Nicotiana tabacum roots: organic plus chemical fertilizer versus chemical fertilizer alone (positive ion mode)

Tobacco was grown in rhizoboxes with mineral NPK fertilizer alone, or with organic fertilizer added. This treatment was the organic-matter comparison in a study of an Aspergillus-amended bio-organic fertilizer against continuous-cropping obstacles. Washed roots were profiled by widely targeted LC-MS/MS in positive ion mode.

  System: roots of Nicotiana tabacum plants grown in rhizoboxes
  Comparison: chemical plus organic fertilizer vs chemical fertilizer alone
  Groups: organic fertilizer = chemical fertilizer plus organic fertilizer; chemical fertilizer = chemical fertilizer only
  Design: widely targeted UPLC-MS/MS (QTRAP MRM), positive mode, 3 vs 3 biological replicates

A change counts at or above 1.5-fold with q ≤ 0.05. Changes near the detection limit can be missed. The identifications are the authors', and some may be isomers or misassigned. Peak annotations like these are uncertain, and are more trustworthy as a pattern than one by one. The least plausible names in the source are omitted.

Of 126 compounds compared, 15 were higher and 13 lower in “organic fertilizer” than in “chemical fertilizer”.

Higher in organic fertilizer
metabolite	factor
Proline (tentative)	9.2-fold
N-p-Coumaroylspermidine	7.3-fold
Caffeoyl-dihydrocaffeoyl spermidine	6.7-fold
Trigonelline	5.9-fold
Bis(caffeoyl)spermidine	4.6-fold
Guanosine	3.2-fold
N-Feruloyloctopamine (tentative)	2.8-fold
N-Caffeoyltyramine (tentative)	2.7-fold
cis-Zeatin riboside	2.5-fold
Pro-Pro	2.5-fold
Feruloylputrescine	2.4-fold
p-Coumaroylputrescine	2.4-fold
Pyroglutamic acid	1.8-fold
gamma-Glu-Leu	1.8-fold
Aspartic acid	1.8-fold

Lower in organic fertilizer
name	factor
N-Acetylputrescine	6.6-fold
Agmatine	6.4-fold
Tryptophan	2.8-fold
LPE 16:1 (tentative)	2.3-fold
LPC 16:1 (tentative)	2.1-fold
Leu-Leu	2-fold
LPC 18:1	1.9-fold
Indole-3-acetic acid	1.8-fold
Ile-Phe	1.8-fold
Benzoic acid	1.7-fold
Phe-Phe	1.7-fold
Tyr-Leu	1.6-fold
LPE 18:1 (tentative)	1.6-fold

Proline, trigonelline and hydroxycinnamoyl spermidine conjugates increase several-fold. Agmatine and N-acetylputrescine drop about sixfold, pointing to a redirection of polyamine metabolism toward phenolamide conjugates.